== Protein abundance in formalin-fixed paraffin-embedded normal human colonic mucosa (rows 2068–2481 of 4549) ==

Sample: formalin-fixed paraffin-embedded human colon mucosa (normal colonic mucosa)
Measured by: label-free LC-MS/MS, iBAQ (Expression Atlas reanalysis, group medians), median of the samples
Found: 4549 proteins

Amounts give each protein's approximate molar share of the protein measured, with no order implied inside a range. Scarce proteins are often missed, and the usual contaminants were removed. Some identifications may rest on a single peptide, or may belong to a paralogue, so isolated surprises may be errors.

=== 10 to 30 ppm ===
Gene name	Description
ABRAXAS2	BRISC complex subunit Abraxas 2
ACAD8	Isobutyryl-CoA dehydrogenase, mitochondrial
ACIN1	Apoptotic chromatin condensation inducer in the nucleus
ACP3	Prostatic acid phosphatase
ACSF2	Medium-chain acyl-CoA ligase ACSF2, mitochondrial
AGA	N(4)-(beta-N-acetylglucosaminyl)-L-asparaginase
AHCYL1	S-adenosylhomocysteine hydrolase-like protein 1
AK4	Adenylate kinase 4, mitochondrial
ALDH4A1	Delta-1-pyrroline-5-carboxylate dehydrogenase, mitochondrial
AMACR	Alpha-methylacyl-CoA racemase
ANK1	Ankyrin-1
ANKRD22	Ankyrin repeat domain-containing protein 22
ANO10	Anoctamin-10
AP3D1	AP-3 complex subunit delta-1
AP3M1	AP-3 complex subunit mu-1
APOOL	MICOS complex subunit MIC27
ARFIP2	Arfaptin-2
ARGLU1	Arginine and glutamate-rich protein 1
ARHGEF1	Rho guanine nucleotide exchange factor 1
ARL6IP4	ADP-ribosylation factor-like protein 6-interacting protein 4
ARMCX3	Armadillo repeat-containing X-linked protein 3
ARPP19	cAMP-regulated phosphoprotein 19
ARSA	Arylsulfatase A
ATP13A1	Endoplasmic reticulum transmembrane helix translocase
ATP2B1	Plasma membrane calcium-transporting ATPase 1
ATP6V1C1	V-type proton ATPase subunit C 1
ATPAF2	ATP synthase mitochondrial F1 complex assembly factor 2
ATXN2L	Ataxin-2-like protein
BABAM2	BRISC and BRCA1-A complex member 2
BCS1L	Mitochondrial chaperone BCS1
BST2	Bone marrow stromal antigen 2
C11orf68	UPF0696 protein C11orf68
C1S	Complement C1s subcomponent
C4BPA	C4b-binding protein alpha chain
C8G	Complement component C8 gamma chain
CARM1	Histone-arginine methyltransferase CARM1
CARMIL1	F-actin-uncapping protein LRRC16A
CASK	Peripheral plasma membrane protein CASK
CBX1	Chromobox protein homolog 1
CCDC12	Coiled-coil domain-containing protein 12
CCDC43	Coiled-coil domain-containing protein 43
CD2BP2	CD2 antigen cytoplasmic tail-binding protein 2
CDS2	Phosphatidate cytidylyltransferase 2
CENPV	Centromere protein V
CERS2	Ceramide synthase 2
CFL2	Cofilin-2
CHCHD6	MICOS complex subunit MIC25
CHD4	Chromodomain-helicase-DNA-binding protein 4
CHMP5	Charged multivesicular body protein 5
CIB1	Calcium and integrin-binding protein 1
CLUH	Clustered mitochondria protein homolog
CNPY3	Protein canopy homolog 3
COL4A2	Collagen alpha-2(IV) chain
COMMD3	COMM domain-containing protein 3
COMMD8	COMM domain-containing protein 8
COPG2	Coatomer subunit gamma-2
COPS3	COP9 signalosome complex subunit 3
COPS6	COP9 signalosome complex subunit 6
COPS7A	COP9 signalosome complex subunit 7a
COQ6	Ubiquinone biosynthesis monooxygenase COQ6, mitochondrial
COQ7	NADPH-dependent 3-demethoxyubiquinone 3-hydroxylase, mitochondrial
CRAT	Carnitine O-acetyltransferase
CSRP2	Cysteine and glycine-rich protein 2
CSTF2	Cleavage stimulation factor subunit 2
CSTF3	Cleavage stimulation factor subunit 3
CTSH	Pro-cathepsin H
CUL4A	Cullin-4A
CYBB	NADPH oxidase 2
DAB2	Disabled homolog 2
DCTD	Deoxycytidylate deaminase
DCTN6	Dynactin subunit 6
DDX18	ATP-dependent RNA helicase DDX18
DHCR24	Delta(24)-sterol reductase
DHODH	Dihydroorotate dehydrogenase (quinone), mitochondrial
DLG1	Disks large homolog 1
DMAC1	Distal membrane-arm assembly complex protein 1
DTD1	D-aminoacyl-tRNA deacylase 1
EDC4	Enhancer of mRNA-decapping protein 4
EEA1	Early endosome antigen 1
EIF2B1	Translation initiation factor eIF2B subunit alpha
EIF2B4	Translation initiation factor eIF2B subunit delta
ELMOD2	ELMO domain-containing protein 2
EMC1	ER membrane protein complex subunit 1
ENDOD1	Endonuclease domain-containing 1 protein
ENPP4	Bis(5'-adenosyl)-triphosphatase ENPP4
ENTPD1	Ectonucleoside triphosphate diphosphohydrolase 1
EPN1	Epsin-1
EPS15	Epidermal growth factor receptor substrate 15
EPS15L1	Epidermal growth factor receptor substrate 15-like 1
EXOSC4	Exosome complex component RRP41
FADD	FAS-associated death domain protein
FAF1	FAS-associated factor 1
FAF2	FAS-associated factor 2
FAHD2A	Oxaloacetate tautomerase FAHD2A, mitochondrial
FBLN1	Fibulin-1
FIP1L1	Pre-mRNA 3'-end-processing factor FIP1
FKBP5	Peptidyl-prolyl cis-trans isomerase FKBP5
FKBP8	Peptidyl-prolyl cis-trans isomerase FKBP8
FKBP9	Peptidyl-prolyl cis-trans isomerase FKBP9
GAA	Lysosomal alpha-glucosidase
GADD45GIP1	Large ribosomal subunit protein mL64
GAK	Cyclin-G-associated kinase
GALK2	N-acetylgalactosamine kinase
GALNT3	Polypeptide N-acetylgalactosaminyltransferase 3
GCDH	Glutaryl-CoA dehydrogenase, mitochondrial
GGCT	Gamma-glutamylcyclotransferase
GIPC2	PDZ domain-containing protein GIPC2
GOLGA2	Golgin subfamily A member 2
GOLPH3L	Golgi phosphoprotein 3-like
GOSR1	Golgi SNAP receptor complex member 1
GPX4	Phospholipid hydroperoxide glutathione peroxidase GPX4
GSDMB	Gasdermin-B
H6PD	GDH/6PGL endoplasmic bifunctional protein
HAAO	3-hydroxyanthranilate 3,4-dioxygenase
HCFC1	Host cell factor 1
HDGFL3	Hepatoma-derived growth factor-related protein 3
HECTD3	E3 ubiquitin-protein ligase HECTD3
HEPH	Hephaestin
HMOX1	Heme oxygenase 1
HSBP1	Heat shock factor-binding protein 1
IDI1	Isopentenyl-diphosphate Delta-isomerase 1
IFI16	Gamma-interferon-inducible protein 16
IFT25	Intraflagellar transport protein 25 homolog
IGF2BP2	Insulin-like growth factor 2 mRNA-binding protein 2
IL16	Pro-interleukin-16
ILKAP	Integrin-linked kinase-associated serine/threonine phosphatase 2C
IPO9	Importin-9
ISCA2	Iron-sulfur cluster assembly 2 homolog, mitochondrial
ISG15	Ubiquitin-like protein ISG15
KLC1	Kinesin light chain 1
KPNA1	Importin subunit alpha-5
KPNA6	Importin subunit alpha-7
LAMB2	Laminin subunit beta-2
LMO7	LIM domain only protein 7
LNPEP	Leucyl-cystinyl aminopeptidase
LPCAT2	Lysophosphatidylcholine acyltransferase 2
LRG1	Leucine-rich alpha-2-glycoprotein
LRRFIP2	Leucine-rich repeat flightless-interacting protein 2
LSM1	U6 snRNA-associated Sm-like protein LSm1
LYPLA2	Acyl-protein thioesterase 2
LYPLAL1	Lysophospholipase-like protein 1
M6PR	Cation-dependent mannose-6-phosphate receptor
MAP1S	Microtubule-associated protein 1S
MAP2K1	Dual specificity mitogen-activated protein kinase kinase 1
MAP2K3	Dual specificity mitogen-activated protein kinase kinase 3
MARCHF5	E3 ubiquitin-protein ligase MARCHF5
MARK2	Serine/threonine-protein kinase MARK2
MB	Myoglobin
MBNL1	Muscleblind-like protein 1
MCAT	Malonyl-CoA-acyl carrier protein transacylase, mitochondrial
MFAP4	Microfibril-associated glycoprotein 4
MFAP5	Microfibrillar-associated protein 5
MFF	Mitochondrial fission factor
MGMT	Methylated-DNA--protein-cysteine methyltransferase
MICOS10	MICOS complex subunit MIC10
MIPEP	Mitochondrial intermediate peptidase
MMAA	Methylmalonic aciduria type A protein, mitochondrial
MOB2	MOB kinase activator 2
MRE11	Double-strand break repair protein MRE11
MRPL21	Large ribosomal subunit protein bL21m
MRPL24	Large ribosomal subunit protein uL24m
MRPL4	Large ribosomal subunit protein uL4m
MRPL54	Large ribosomal subunit protein mL54
MRPL55	Large ribosomal subunit protein mL55
MRPS25	Small ribosomal subunit protein mS25
MRPS26	Small ribosomal subunit protein mS26
MRPS9	Small ribosomal subunit protein uS9m
MRTO4	mRNA turnover protein 4 homolog
MSI2	RNA-binding protein Musashi homolog 2
MT-ND1	NADH-ubiquinone oxidoreductase chain 1
MTCH1	Mitochondrial carrier homolog 1
MTREX	Exosome RNA helicase MTR4
MXRA7	Matrix-remodeling-associated protein 7
MYBBP1A	Myb-binding protein 1A
MYO18A	Unconventional myosin-XVIIIa
MYO5B	Unconventional myosin-Vb
NARS2	Asparaginyl-tRNA synthetase
NCBP2	Nuclear cap-binding protein subunit 2
NCSTN	Nicastrin
NDUFAF3	NADH dehydrogenase [ubiquinone] 1 alpha subcomplex assembly factor 3
NELFB	Negative elongation factor B
NES	Nestin
NOP10	H/ACA ribonucleoprotein complex subunit 3
NPLOC4	Nuclear protein localization protein 4 homolog
NQO1	NAD(P)H dehydrogenase [quinone] 1
NR2C2AP	Nuclear receptor 2C2-associated protein
NT5DC1	5'-nucleotidase domain-containing protein 1
NTMT1	N-terminal Xaa-Pro-Lys N-methyltransferase 1
OPLAH	5-oxoprolinase
ORMDL3	ORM1-like protein 3
OSGEP	tRNA N6-adenosine threonylcarbamoyltransferase
OXA1L	Mitochondrial inner membrane protein OXA1L
PAWR	PRKC apoptosis WT1 regulator protein
PCYT1A	Choline-phosphate cytidylyltransferase A
PDCL3	Phosducin-like protein 3
PDE12	2',5'-phosphodiesterase 12
PDLIM2	PDZ and LIM domain protein 2
PDLIM4	PDZ and LIM domain protein 4
PDZD11	PDZ domain-containing protein 11
PHF5A	PHD finger-like domain-containing protein 5A
PIP4K2C	Phosphatidylinositol 5-phosphate 4-kinase type-2 gamma
PITPNA	Phosphatidylinositol transfer protein alpha isoform
PLAA	Phospholipase A-2-activating protein
PLBD1	Phospholipase B-like 1
PLCD1	1-phosphatidylinositol 4,5-bisphosphate phosphodiesterase delta-1
PLEKHO2	Pleckstrin homology domain-containing family O member 2
PLG	Plasminogen
POLDIP3	Polymerase delta-interacting protein 3
POLR1C	DNA-directed RNA polymerases I and III subunit RPAC1
PPAT	Amidophosphoribosyltransferase
PPM1A	Protein phosphatase 1A
PPM1B	Protein phosphatase 1B
PPP1R2	Protein phosphatase inhibitor 2
PPP1R8	Nuclear inhibitor of protein phosphatase 1
PPP2R5D	Serine/threonine-protein phosphatase 2A 56 kDa regulatory subunit delta isoform
PPP5C	Serine/threonine-protein phosphatase 5
PRPF3	U4/U6 small nuclear ribonucleoprotein Prp3
PRPF4	U4/U6 small nuclear ribonucleoprotein Prp4
PRPF6	Pre-mRNA-processing factor 6
PRPSAP1	Phosphoribosyl pyrophosphate synthase-associated protein 1
PRR15L	Proline-rich protein 15-like protein
PTPN1	Tyrosine-protein phosphatase non-receptor type 1
PTRH2	Peptidyl-tRNA hydrolase 2, mitochondrial
PTRHD1	Putative peptidyl-tRNA hydrolase PTRHD1
PXN	Paxillin
QRICH1	Transcriptional regulator QRICH1
QTRT1	Queuine tRNA-ribosyltransferase catalytic subunit 1
RAB1B	Ras-related protein Rab-1B
RAB23	Ras-related protein Rab-23
RAB32	Ras-related protein Rab-32
RAB4A	Ras-related protein Rab-4A
RAB9A	Ras-related protein Rab-9A
RAD21	Double-strand-break repair protein rad21 homolog
RBM17	Splicing factor 45
RCN2	Reticulocalbin-2
RDH14	Retinol dehydrogenase 14
RFC4	Replication factor C subunit 4
RHOC	Rho-related GTP-binding protein RhoC
RMDN1	Regulator of microtubule dynamics protein 1
ROCK2	Rho-associated protein kinase 2
RP2	Protein XRP2
RPA3	Replication protein A 14 kDa subunit
RPIA	Ribose-5-phosphate isomerase
RWDD1	RWD domain-containing protein 1
SAP18	Histone deacetylase complex subunit SAP18
SART3	Spliceosome associated factor 3, U4/U6 recycling protein
SCAMP2	Secretory carrier-associated membrane protein 2
SCRN1	Secernin-1
SCRN2	Secernin-2
SDC4	Syndecan-4
SEC23IP	SEC23-interacting protein
SEC24A	Protein transport protein Sec24A
SEC24D	Protein transport protein Sec24D
SELENOT	Thioredoxin reductase-like selenoprotein T
SEPHS2	Selenide, water dikinase 2
SF3A2	Splicing factor 3A subunit 2
SGPL1	Sphingosine-1-phosphate lyase 1
SGTA	Small glutamine-rich tetratricopeptide repeat-containing protein alpha
SHTN1	Shootin-1
SKIC8	Superkiller complex protein 8
SLC27A2	Long-chain fatty acid transport protein 2
SLC35B2	Adenosine 3'-phospho 5'-phosphosulfate transporter 1
SLC44A1	Choline transporter-like protein 1
SLC44A2	Choline transporter-like protein 2
SLK	STE20-like serine/threonine-protein kinase
SLMAP	Sarcolemmal membrane-associated protein
SMAP2	Stromal membrane-associated protein 2
SMARCC2	SWI/SNF complex subunit SMARCC2
SMS	Spermine synthase
SMU1	WD40 repeat-containing protein SMU1
SNAP29	Synaptosomal-associated protein 29
SNAPIN	SNARE-associated protein Snapin
SNRNP40	U5 small nuclear ribonucleoprotein 40 kDa protein
SNX27	Sorting nexin-27
SON	Protein SON
SPATS2L	SPATS2-like protein
SPRYD4	SPRY domain-containing protein 4
SRM	Spermidine synthase
SRP19	Signal recognition particle 19 kDa protein
SRPK1	SRSF protein kinase 1
SSH3	Protein phosphatase Slingshot homolog 3
ST14	Suppressor of tumorigenicity 14 protein
ST6GALNAC1	Alpha-N-acetylgalactosaminide alpha-2,6-sialyltransferase 1
STAT3	Signal transducer and activator of transcription 3
STIM1	Stromal interaction molecule 1
STK39	STE20/SPS1-related proline-alanine-rich protein kinase
STK4	Serine/threonine-protein kinase 4
STX8	Syntaxin-8
SYNM	Synemin
SYNPO2	Synaptopodin-2
TAOK3	Serine/threonine-protein kinase TAO3
TBXAS1	Thromboxane-A synthase
TERF2IP	Telomeric repeat-binding factor 2-interacting protein 1
TEX264	Testis-expressed protein 264
TGFB1I1	Transforming growth factor beta-1-induced transcript 1 protein
TIGAR	Fructose-2,6-bisphosphatase TIGAR
TJP3	Tight junction protein ZO-3
TMEM126A	Transmembrane protein 126A
TMEM70	Transmembrane protein 70, mitochondrial
TMUB1	Transmembrane and ubiquitin-like domain-containing protein 1
TNS1	Tensin-1
TOMM7	Mitochondrial import receptor subunit TOM7 homolog
TOP2B	DNA topoisomerase 2-beta
TRIM21	E3 ubiquitin-protein ligase TRIM21
TRIP10	Cdc42-interacting protein 4
TRMT10C	tRNA methyltransferase 10 homolog C
TXLNA	Alpha-taxilin
UBA3	NEDD8-activating enzyme E1 catalytic subunit
UBA6	Ubiquitin-like modifier-activating enzyme 6
UBE2L6	Ubiquitin/ISG15-conjugating enzyme E2 L6
UBQLN2	Ubiquilin-2
UBXN4	UBX domain-containing protein 4
UFD1	Ubiquitin recognition factor in ER-associated degradation protein 1
UQCC2	Ubiquinol-cytochrome c reductase complex assembly factor 2
USH1C	Harmonin
VAMP5	Vesicle-associated membrane protein 5
VPS25	Vacuolar protein-sorting-associated protein 25
VPS26B	Vacuolar protein sorting-associated protein 26B
VPS36	Vacuolar protein-sorting-associated protein 36
VPS4A	Vacuolar protein sorting-associated protein 4A
VRK1	Serine/threonine-protein kinase VRK1
VWA1	von Willebrand factor A domain-containing protein 1
WASHC1	WASH complex subunit 1
WDR18	WD repeat-containing protein 18
XRN2	5'-3' exoribonuclease 2
YBX3	Y-box-binding protein 3
YIPF3	Protein YIPF3
YTHDF2	YTH domain-containing family protein 2
YY1	Transcriptional repressor protein YY1
ZC3H15	Zinc finger CCCH domain-containing protein 15
ZRANB2	Zinc finger Ran-binding domain-containing protein 2

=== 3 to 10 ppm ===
Symbol	Name
ACOT1	Acyl-coenzyme A thioesterase 1
ACSM3	Acyl-coenzyme A synthetase ACSM3, mitochondrial
AGL	Glycogen debranching enzyme
ASMTL	Probable bifunctional dTTP/UTP pyrophosphatase/methyltransferase protein
ASPH	Aspartyl/asparaginyl beta-hydroxylase
BCLAF1	Bcl-2-associated transcription factor 1
BLMH	Bleomycin hydrolase
CARS2	Probable cysteine--tRNA ligase, mitochondrial
CBX5	Chromobox protein homolog 5
CFH	Complement factor H
CHMP2A	Charged multivesicular body protein 2a
COG4	Conserved oligomeric Golgi complex subunit 4
CRYM	Ketimine reductase mu-crystallin
CUL5	Cullin-5
CYBA	Cytochrome b-245 light chain
CYP27A1	Sterol 26-hydroxylase, mitochondrial
DERL1	Derlin-1
DHX57	Putative ATP-dependent RNA helicase DHX57
DIAPH2	Protein diaphanous homolog 2
DIS3	Exosome complex exonuclease RRP44
DPP7	Dipeptidyl peptidase 2
DSC2	Desmocollin-2
EFNB1	Ephrin-B1
EMC3	ER membrane protein complex subunit 3
FABP3	Fatty acid-binding protein, heart
FAM98A	Protein FAM98A
FXN	Frataxin, mitochondrial
GNG10	Guanine nucleotide-binding protein G(I)/G(S)/G(O) subunit gamma-10
GRSF1	G-rich sequence factor 1
HSPA12A	Heat shock 70 kDa protein 12A
ICAM1	Intercellular adhesion molecule 1
IK	Protein Red
IRF2BP2	Interferon regulatory factor 2-binding protein 2
ITGA1	Integrin alpha-1
LYRM4	LYR motif-containing protein 4
MAPK14	Mitogen-activated protein kinase 14
MBD2	Methyl-CpG-binding domain protein 2
MCEE	Methylmalonyl-CoA epimerase, mitochondrial
MCM4	DNA replication licensing factor MCM4
MLYCD	Malonyl-CoA decarboxylase, mitochondrial
MNDA	Myeloid cell nuclear differentiation antigen
MSH2	DNA mismatch repair protein Msh2
MT-CO3	Cytochrome c oxidase subunit 3
NAGA	Alpha-N-acetylgalactosaminidase
NDUFAF2	NADH dehydrogenase [ubiquinone] 1 alpha subcomplex assembly factor 2
NIF3L1	NIF3-like protein 1
NNMT	Nicotinamide N-methyltransferase
NUBPL	Iron-sulfur cluster transfer protein NUBPL
NUP37	Nucleoporin Nup37
PAPSS1	Bifunctional 3'-phosphoadenosine 5'-phosphosulfate synthase 1
PDK1	[Pyruvate dehydrogenase (acetyl-transferring)] kinase isozyme 1, mitochondrial
PDXP	Chronophin
PEX11B	Peroxisomal membrane protein 11B
PIGK	GPI-anchor transamidase
PLRG1	Pleiotropic regulator 1
PON1	Serum paraoxonase/arylesterase 1
PPIC	Peptidyl-prolyl cis-trans isomerase C
PPP2R5E	Serine/threonine-protein phosphatase 2A 56 kDa regulatory subunit epsilon isoform
PRPS1	Ribose-phosphate pyrophosphokinase 1
PTPN11	Tyrosine-protein phosphatase non-receptor type 11
PXMP2	Peroxisomal membrane protein 2
RBP4	Retinol-binding protein 4
RPF2	Ribosome production factor 2 homolog
S100A12	Protein S100-A12
SCYL2	SCY1-like protein 2
SEC16A	Protein transport protein Sec16A
SLC25A22	Mitochondrial glutamate carrier 1
SLC35F6	Solute carrier family 35 member F6
SORBS2	Sorbin and SH3 domain-containing protein 2
SPINT2	Kunitz-type protease inhibitor 2
TBC1D17	TBC1 domain family member 17
TCOF1	Treacle protein
TIMM10	Mitochondrial import inner membrane translocase subunit Tim10
TMEM263	Transmembrane protein 263
TOM1L1	TOM1-like protein 1
TP53RK	EKC/KEOPS complex subunit TP53RK
TRAPPC5	Trafficking protein particle complex subunit 5
TTC19	Tetratricopeptide repeat protein 19, mitochondrial
U2SURP	U2 snRNP-associated SURP motif-containing protein
UBXN7	UBX domain-containing protein 7
USP10	Ubiquitin carboxyl-terminal hydrolase 10
USP39	Ubiquitin carboxyl-terminal hydrolase 39
VPS37B	Vacuolar protein sorting-associated protein 37B